Small molecules in blood plasma of healthy children (negative-ion LC-MS)

EDTA plasma was collected from healthy children, who served as controls in a study of pediatric primary immune thrombocytopenia (ITP). ITP is an autoimmune disorder in which antibodies cause platelets to be destroyed. Metabolites were extracted with acetonitrile–methanol and profiled by untargeted reversed-phase liquid chromatography with quadrupole time-of-flight mass spectrometry in negative-ion mode.

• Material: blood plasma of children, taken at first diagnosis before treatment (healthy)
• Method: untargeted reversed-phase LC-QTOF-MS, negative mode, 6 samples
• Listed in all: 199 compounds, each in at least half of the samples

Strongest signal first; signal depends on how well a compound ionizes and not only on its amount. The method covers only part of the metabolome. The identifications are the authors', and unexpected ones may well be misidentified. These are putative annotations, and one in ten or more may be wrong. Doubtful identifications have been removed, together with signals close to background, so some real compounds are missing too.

rank,molecule
1,PC 18:0_18:2
2,FA 18:2
3,PC 18:0_20:4
4,Citric acid
5,LPE 18:2
6,FA 18:1
7,PC 16:0_20:4
8,Hypoxanthine
9,PC 16:0_22:6
10,LPE 20:4
11,Quinic acid
12,FA 16:1
13,PE 18:0_18:2
14,Indoxyl sulfate
15,Phenylacetylglutamine
16,PE 18:0_20:4
17,2-Hydroxybutyric acid
18,LPE 16:0
19,PC 14:0_18:0
20,Glucose
21,Cholic acid
22,PC P-18:0/20:4
23,Pseudouridine
24,Glycocholic acid
25,Deoxycholic acid
26,Citrulline
27,Lactic acid
28,LPE 18:1
29,PC 14:0_18:1
30,Glycochenodeoxycholic acid
31,LPE 22:6
32,PC P-16:0/20:4
33,PE P-16:0/22:6
34,CMPF
35,LPE 18:0
36,Threonine
37,Tryptophan
38,FA 20:1
39,Pentadecanoic acid
40,Androsterone sulfate
41,3-Hydroxybutyric acid
42,Palmitic acid
43,Serine
44,Isocitric acid
45,PE 18:0_22:6
46,Heptadecanoic acid
47,PE 16:0_18:2
48,PE 16:0_20:4
49,"N2,N2-Dimethylguanosine"
50,2-Oxoglutaric acid
51,PC 14:0_16:0
52,Uridine
53,Pimelic acid
54,LacCer 18:1;O2/16:0
55,LPA 18:2
56,Creatinine
57,p-Cresol sulfate
58,LPE 16:1
59,PC P-18:0_22:4
60,Ribonic acid
61,Uric acid
62,Azelaic acid
63,Xanthine
64,PC O-18:1_22:6
65,Glutamic acid
66,Arginine
67,Bilirubin
68,FA 22:4
69,2-Hydroxy-3-methylbutyric acid
70,Glycodeoxycholic acid
71,Nicotinic acid
72,Hippuric acid
73,Indolelactic acid
74,4-Hydroxybenzoic acid
75,Creatine
76,FA 14:1
77,Lauric acid
78,Pantothenic acid
79,Hydroxyphenyllactic acid
80,2-Hydroxyisocaproic acid
81,gamma-Glu-Gln
82,Histidine
83,Cysteine
84,gamma-Glu-Met
85,N-Acetylalanine
86,Taurolithocholic acid
87,LPA 20:4
88,Sebacic acid
89,Succinic acid
90,Tauroursodeoxycholic acid
91,Allantoin
92,Benzoic acid
93,Glutaric acid
94,Dehydroepiandrosterone sulfate
95,2-Hydroxyglutaric acid
96,Thr-His
97,Trp-Leu
98,Arachidonic acid
99,Dodecanedioic acid
100,5-Acetylamino-6-formylamino-3-methyluracil
101,Taurocholic acid
102,Gluconic acid
103,PE O-16:0_18:1
104,3-Hydroxydecanoic acid
105,Taurodeoxycholic acid
106,Pyruvic acid
107,LPA 22:6
108,Catechol
109,Hexadecanedioic acid
110,Phosphoserine
111,Phenylpyruvic acid
112,N-Acetylglucosamine
113,Glyceric acid
114,Kynurenic acid
115,Glycine
116,1-Methylguanosine
117,N-Lactoyl-phenylalanine
118,5-Hydroxyindoleacetic acid
119,Orotic acid
120,p-Cresol glucuronide
121,Asparagine
122,Homocitrulline
123,Ketoleucine
124,Tetradecanedioic acid
125,Indole-3-propionic acid
126,Aspartic acid
127,Phosphoethanolamine
128,Proline
129,N-Acetylneuraminic acid
130,Glucuronic acid
131,Ribose
132,N-Acetylvaline
133,Tridecanedioic acid
134,3-Methoxy-4-hydroxyphenylglycol sulfate
135,Cysteine-glutathione disulfide
136,Pyroglutamic acid
137,13-HODE
138,1-Methyluric acid
139,PI 38:4
140,Undecanedioic acid
141,Kynurenine
142,Glycerol 3-phosphate
143,Cystine
144,Phenylacetic acid
145,Xanthosine
146,4-Pyridoxic acid
147,Adipic acid
148,LPA 16:0
149,Fumaric acid
150,gamma-CEHC
151,Trp-Gly
152,Taurine
153,Phe-Tyr
154,LPI 20:4
155,1-Methylhistidine
156,UMP
157,N6-Acetyllysine
158,N4-Acetylcytidine
159,Hypotaurine
160,Glycolithocholic acid
161,N-Acetylleucine
162,Glutathione
163,Leu-Gly or Val-Ala
164,2-Oxoadipic acid
165,PI 18:1_18:1
166,Pro-Gly
167,3-Methyl-2-oxovaleric acid
168,N-Acetyltyrosine
169,Gly-Pro
170,Indole-3-carboxylic acid
171,"3,4-Dihydroxyphenylacetic acid"
172,S-Adenosylhomocysteine
173,Trp-Phe
174,FA 20:4
175,"1,5-Anhydroglucitol"
176,"1,7-Dimethyluric acid"
177,3-Methyl-2-oxobutanoic acid
178,Arachidic acid
179,N-Acetylthreonine
180,Inosine
181,2-Methylbutyric acid
182,gamma-Linolenic acid
183,Arabitol
184,Uracil
185,N-Acetylarginine
186,Leu-Ala
187,Val-Gln
188,3-Hydroxy-3-methylglutaric acid
189,Hexanoylglycine
190,Pyridoxamine
191,Butyrylglycine
192,Docosahexaenoic acid
193,Val-Leu
194,Thr-Leu
195,N-Acetylasparagine
196,Sorbitol
197,Threitol or Erythritol
198,Phenylacetylglycine
199,Myristic acid

Free fatty acids, phosphatidylcholines and lysophosphatidylethanolamines rank near the top, alongside citric acid, as expected for negative-ion detection of plasma. Gut microbial co-metabolites such as indoxyl sulfate, phenylacetylglutamine and p-cresol sulfate appear, as do several primary and conjugated bile acids. Quinic acid probably comes from the diet, such as coffee or fruit.